Nonacosane

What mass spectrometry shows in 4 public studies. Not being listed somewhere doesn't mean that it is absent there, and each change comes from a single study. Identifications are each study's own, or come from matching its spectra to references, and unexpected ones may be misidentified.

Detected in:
• aerial parts (Arabidopsis thaliana): 1 study
• pupal cuticle (Drosophila melanogaster): 1 study

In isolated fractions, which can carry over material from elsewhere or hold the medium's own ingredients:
• adult, cuticle surface (Drosophila melanogaster): 1 study
• adult, cuticular hydrocarbons (Tribolium castaneum): 1 study